# Eriodictyol 7-O-glucoside

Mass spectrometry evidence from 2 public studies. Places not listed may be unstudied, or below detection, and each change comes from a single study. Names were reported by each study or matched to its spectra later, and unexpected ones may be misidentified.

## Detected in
  callus (Rhododendron bailiense): 1 study
  seed (Sorghum bicolor): 1 study

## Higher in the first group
  developing grains of Sorghum bicolor 32 days after flowering; glutinous cultivar GJH1 vs non-glutinous cultivar BTx623: 9x (n=3)